== Metabolites in thalli of the liverwort Athalamia hyalina from biological soil crust ==

Athalamia hyalina var. suecica is a small thalloid liverwort of the order Marchantiales that grows in open, calcareous soil crusts. Field-collected thalli from southern Sweden were washed free of soil, frozen and extracted with aqueous methanol for untargeted LC-MS in negative ion mode. Names come from automated matching of fragment spectra.

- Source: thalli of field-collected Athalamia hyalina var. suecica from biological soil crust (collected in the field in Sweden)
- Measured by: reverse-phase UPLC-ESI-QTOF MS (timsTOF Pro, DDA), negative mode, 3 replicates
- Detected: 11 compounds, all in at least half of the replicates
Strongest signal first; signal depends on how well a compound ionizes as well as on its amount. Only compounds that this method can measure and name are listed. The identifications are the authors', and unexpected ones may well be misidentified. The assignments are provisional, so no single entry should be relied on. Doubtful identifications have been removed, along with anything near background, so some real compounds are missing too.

Luteolin 7,3'-diglucuronide; Glutamine; Malic acid; Luteolin 7-glucuronide; Asparagine; Fructose: seen in 2 of 3; LPE 20:5; FA 18:1; LPE 20:4; LPE 18:0; Riboflavin.

Two luteolin glucuronides stand out, the diglucuronide leading the list. Glucuronidated flavones are a well-known feature of marchantialean liverworts. Glutamine, malic acid and asparagine dominate the primary metabolites.